# Polar metabolites of human blood plasma, negative-ion HILIC LC-MS

Venous blood from a single healthy adult was drawn into heparin tubes and spun gently (120 x g) to separate plasma from red cells, and the plasma was quenched in cold methanol. Polar metabolites were separated by hydrophilic-interaction chromatography and detected by Orbitrap mass spectrometry in negative-ion mode. Because the spin was so gentle, this plasma fraction may still hold platelets and some white cells.

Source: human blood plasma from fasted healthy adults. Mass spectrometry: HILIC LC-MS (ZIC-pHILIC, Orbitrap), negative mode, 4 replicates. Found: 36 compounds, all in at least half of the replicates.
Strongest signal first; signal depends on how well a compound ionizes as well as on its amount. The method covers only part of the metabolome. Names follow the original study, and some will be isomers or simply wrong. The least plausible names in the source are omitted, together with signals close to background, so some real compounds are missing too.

rank	molecule
1	Uric acid
2	Glucose
3	1,5-Anhydroglucitol
4	Isoleucine
5	Leucine
6	Taurine
7	Citric acid
8	Chenodeoxycholic acid
9	Indoxyl sulfate
10	Glutamic acid
11	Lysine
12	Asparagine
13	Glyceric acid
14	Ornithine
15	Uridine
16	Serine
17	Gluconic acid
18	Hypoxanthine
19	2-Oxoglutaric acid
20	myo-Inositol
21	Malic acid
22	Citramalic acid
23	Aspartic acid
24	Succinic acid
25	UDP-N-acetylglucosamine
26	Glycerol 2-phosphate
27	Quinic acid
28	N-Acetylaspartic acid
29	UTP
30	Quinolinic acid
31	UMP
32	Sedoheptulose 7-phosphate
33	GMP
34	Guanosine
35	CTP
36	CDP

Uric acid, glucose and 1,5-anhydroglucitol lead the list, followed by branched-chain amino acids, taurine and citrate. Indoxyl sulfate is made from gut-bacterial indole, and quinic acid comes from plant foods such as coffee, so both reflect diet and the microbiome rather than human cells alone. Phosphorylated intermediates such as UTP, UMP and sedoheptulose 7-phosphate are low, as expected for an extracellular fluid.